== Metabolites detected in the placenta of ripe yellow pepper fruit (positive ion mode) ==

The placenta, the spongy central tissue of the pepper fruit that bears the seeds, was dissected from ripe yellow Capsicum annuum fruits and profiled by untargeted LC-MS. In chili peppers, this tissue is the main site where capsaicinoids are synthesised.

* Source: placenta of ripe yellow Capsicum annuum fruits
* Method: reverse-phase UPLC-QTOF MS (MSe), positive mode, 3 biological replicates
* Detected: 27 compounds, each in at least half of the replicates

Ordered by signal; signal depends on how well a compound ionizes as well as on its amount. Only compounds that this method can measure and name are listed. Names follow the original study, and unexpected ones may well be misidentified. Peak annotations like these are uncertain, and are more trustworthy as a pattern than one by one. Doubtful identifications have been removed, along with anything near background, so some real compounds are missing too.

1. Dihydrocapsaicin
2. DG 16:0_18:3
3. LPC 16:0
4. DG 18:2_18:3
5. LPC 18:2
6. Homodihydrocapsaicin
7. MG 18:2
8. Nordihydrocapsaicin
9. MGDG 18:3_18:3
10. LPE 16:0
11. Phenylalanine
12. Pipecolic acid
13. LPC 18:3
14. Arginine
15. MG 18:3
16. LPE 18:0
17. Capsaicin glucoside
18. LPE 18:3
19. Capsidiol
20. 9,10,13-TriHOME
21. Arg-Ile
22. Leu-Leu
23. Phe-Ile
24. Ala-Leu
25. Thr-Trp
26. Abscisic acid
27. Biotin

Dihydrocapsaicin is the strongest signal in this tissue, with homodihydrocapsaicin and nordihydrocapsaicin also ranking high, in line with the placenta's role in capsaicinoid synthesis. The remainder is largely glycerolipids and lysophospholipids, plus a capsaicin glucoside and the defence sesquiterpene capsidiol.